## PC 18:0_20:1

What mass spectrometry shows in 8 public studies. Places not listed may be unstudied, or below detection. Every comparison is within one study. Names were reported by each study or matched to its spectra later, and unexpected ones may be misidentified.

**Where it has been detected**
• blood (Homo sapiens); 1 study
• blood plasma (Homo sapiens); 1 study
• corpus callosum (Homo sapiens); 1 study
• striatum (Mus musculus); 1 study
• milk (Mus musculus); 1 study
• eye (Mus musculus); 1 study
• retina (Mus musculus); 1 study

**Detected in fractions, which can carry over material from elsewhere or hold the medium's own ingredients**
• retina, photoreceptor outer segments (Danio rerio); 1 study
• brain, synaptic junctions (Mus musculus); 1 study